Metabolites detected in fasting serum from healthy adults by positive-mode LC-MS

Fasting morning serum was collected from healthy adult volunteers in Beijing, who served as controls in a study of pituitary tumours. Small molecules were extracted with cold methanol–acetonitrile and analysed by untargeted reverse-phase liquid chromatography–mass spectrometry in positive ion mode. This mode detects amines, amino acids, acylcarnitines and choline-containing lipids well.

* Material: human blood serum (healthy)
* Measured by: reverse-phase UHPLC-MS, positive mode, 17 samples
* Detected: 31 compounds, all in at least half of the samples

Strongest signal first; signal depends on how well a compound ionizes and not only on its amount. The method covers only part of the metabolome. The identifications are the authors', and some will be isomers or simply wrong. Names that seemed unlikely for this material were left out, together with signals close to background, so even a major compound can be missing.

1. Phenylalanine
2. LPC 18:1
3. PC 18:1_18:2
4. SM 34:1;O2
5. Carnitine
6. Tyrosine
7. Valine
8. Choline
9. Proline
10. Methionine
11. Arginine
12. CAR 2:0
13. Glutamine
14. Lysine
15. Methionine sulfoxide
16. Creatine
17. Histidine
18. Kynurenine
19. CAR 3:0
20. Ornithine
21. CAR 6:0
22. Caffeine
23. Cortisol
24. Paraxanthine
25. Inosine
26. Indolelactic acid
27. Indole-3-acetic acid
28. 1-Methylhistidine
29. Cystine
30. Cortisone
31. Riboflavin

Amino acids such as phenylalanine, tyrosine, valine and proline rank high. So do choline-containing lipids (a lysophosphatidylcholine, a phosphatidylcholine and a sphingomyelin) and free carnitine with its acetyl ester. Cortisol and cortisone are detected, and caffeine and paraxanthine point to coffee or tea intake.